**Extracellular metabolites of old versus young Coscinodiscus radiatus diatom cultures in control medium**

Cells of the marine diatom Coscinodiscus radiatus from old, nutrient-starved cultures (over 30 days) were compared with cells from young cultures (under 20 days). Both were incubated for 3 days in fresh f/2 medium with silicate and a mix of amino acids before the medium was collected and concentrated by solid-phase extraction. Aged cells of this species release extracellular vesicles, which the study proposes carry reactive and harmful metabolites out of the cell, so the exometabolome includes vesicle contents.

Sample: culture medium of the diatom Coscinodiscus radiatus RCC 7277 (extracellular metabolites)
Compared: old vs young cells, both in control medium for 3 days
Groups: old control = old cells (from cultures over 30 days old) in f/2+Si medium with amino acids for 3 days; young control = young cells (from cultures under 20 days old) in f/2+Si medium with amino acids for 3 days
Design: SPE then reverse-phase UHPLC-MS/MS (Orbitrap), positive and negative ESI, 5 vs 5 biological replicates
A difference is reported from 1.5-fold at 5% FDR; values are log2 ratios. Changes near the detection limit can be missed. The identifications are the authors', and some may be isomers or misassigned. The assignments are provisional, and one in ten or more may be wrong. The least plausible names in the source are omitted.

Of 19 compounds tested, 7 were higher and none lower in “old control” than in “young control”.

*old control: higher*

| Name | Log2 ratio | Consistent replicates |
| --- | --- | --- |
| Glutamic acid | +4.3 | 5/5 |
| CAR 4:0 | +3.5 | 5/5 |
| Methionine | +3.0 | 5/5 |
| Adenosine | +2.3 | 5/5 |
| Dimethylsulfoniopropionate | +1.8 | 4/4 |
| Carnitine | +1.7 | 5/5 |
| Betaine | +1.4 | 5/5 |

Methionine, dimethylsulfoniopropionate, betaine and carnitines are all higher in the medium of old cells, pointing to sulfur and osmolyte metabolism linked to the methionine cycle. Glutamic acid was part of the amino acid supplement, so its much higher level around old cells likely reflects less uptake of the supplement rather than release.